== Plasma metabolites of Wistar-Kyoto rats by reversed-phase negative-mode targeted LC-MS/MS ==

Blood plasma from 40-week-old normotensive Wistar-Kyoto rats was analysed by widely targeted LC-MS/MS in multiple-reaction monitoring mode. The analysis used a C18 reversed-phase column and negative ionization, which suits acids such as fatty acids and bile acids. Compounds were annotated against an in-house library.

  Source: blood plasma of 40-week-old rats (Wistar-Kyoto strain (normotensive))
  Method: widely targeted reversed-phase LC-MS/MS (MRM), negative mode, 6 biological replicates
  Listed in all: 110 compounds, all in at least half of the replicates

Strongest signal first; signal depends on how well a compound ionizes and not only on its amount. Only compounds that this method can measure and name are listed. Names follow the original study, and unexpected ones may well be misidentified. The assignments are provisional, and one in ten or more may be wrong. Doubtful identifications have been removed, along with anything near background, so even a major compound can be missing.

rank,molecule,detected in
1,Taurocholic acid,6/6
2,Tauroursodeoxycholic acid,6/6
3,Tauro-beta-muricholic acid,6/6
4,FA 18:1,6/6
5,LPE 20:4,6/6
6,Glycocholic acid,6/6
7,Tryptophan,6/6
8,Phenylalanine,6/6
9,Taurochenodeoxycholic acid,6/6
10,Pentadecanoic acid,6/6
11,LPE 16:0,6/6
12,Citric acid,6/6
13,Heptadecanoic acid,6/6
14,2-Hydroxybutyric acid,6/6
15,Pantothenic acid,6/6
16,Deoxycholic acid,6/6
17,LPE 22:6,6/6
18,Lauric acid,6/6
19,FA 22:4,6/6
20,FA 18:2,6/6
21,Cholic acid,6/6
22,Phenylacetylglycine,6/6
23,LPA 18:2,6/6
24,Nicotinamide,6/6
25,Azelaic acid,6/6
26,4-Hydroxybenzoic acid,6/6
27,Glu-Leu,6/6
28,Cysteine-glutathione disulfide,6/6
29,Uric acid,6/6
30,FA 16:1,6/6
31,Arachidonic acid,6/6
32,Glutamic acid,6/6
33,Aconitic acid,6/6
34,Ascorbic acid,6/6
35,Isovalerylglycine,6/6
36,Malic acid,6/6
37,LPE 18:1,6/6
38,2-Methyl-3-hydroxybutyric acid,6/6
39,Glutaric acid,6/6
40,LPE 16:1,6/6
41,Propionylglycine,6/6
42,Nicotinic acid,6/6
43,4-Pyridoxic acid,6/6
44,Butyrylglycine,6/6
45,Glu-Gln,6/6
46,Hippuric acid,6/6
47,Arginine,6/6
48,Taurine,6/6
49,Orotic acid,6/6
50,Histidine,6/6
51,Glu-Tyr,6/6
52,FA 22:5,6/6
53,Benzoic acid,6/6
54,Glucuronic acid,6/6
55,Glu-Phe,6/6
56,N-Acetylalanine,6/6
57,3-Hydroxy-3-methylglutaric acid,6/6
58,Creatine,6/6
59,Hexanoylglycine,6/6
60,Adipic acid,6/6
61,Cystathionine,6/6
62,2-Hydroxyglutaric acid,6/6
63,Pseudouridine,6/6
64,3-Hydroxyisobutyric acid,6/6
65,Aspartic acid,6/6
66,Imidazoleacetic acid,6/6
67,Kynurenine,6/6
68,Asparagine,6/6
69,Fucose,6/6
70,N-Acetylneuraminic acid,6/6
71,Fumaric acid,6/6
72,Cysteine,6/6
73,Glucose,6/6
74,Indole-3-carboxylic acid,6/6
75,2-Methylcitric acid,6/6
76,Pyruvic acid,6/6
77,3-Methyl-2-oxovaleric acid,6/6
78,His-Asp,6/6
79,Ile-Ala,6/6
80,Hydrocinnamic acid,6/6
81,Uracil,6/6
82,Anthranilic acid,6/6
83,Xanthurenic acid,6/6
84,Bilirubin,6/6
85,LPA 18:0,6/6
86,3-Methyl-2-oxobutanoic acid,6/6
87,4-Hydroxyphenylacetic acid,6/6
88,Indole-3-carboxaldehyde,6/6
89,"1,5-Anhydroglucitol",6/6
90,myo-Inositol,6/6
91,2-Oxoadipic acid,6/6
92,Phenylacetic acid,6/6
93,Pyridoxine,6/6
94,Dihomo-gamma-linolenic acid,6/6
95,Cytidine,6/6
96,"3,4-Dihydroxyphenylacetic acid",6/6
97,Myristic acid,6/6
98,7-Ketodeoxycholic acid,6/6
99,FA 18:3,6/6
100,Docosahexaenoic acid,6/6
101,9-OxoODE,6/6
102,Arg-Val,6/6
103,Equol,6/6
104,"11,12-DiHETrE",6/6
105,alpha-Linolenic acid,6/6
106,Asp-Glu,6/6
107,Vanylglycol,6/6
108,Homovanillic acid,6/6
109,Guanosine,3/6
110,15-HETE,4/6

Taurine-conjugated bile acids lead the list: taurocholic, tauroursodeoxycholic and tauro-beta-muricholic acid. This fits the rodent bile acid pool, in which taurine conjugation predominates and muricholic acids are characteristic of rodents. Equol is also detected; it is made by gut bacteria from soy isoflavones in the diet.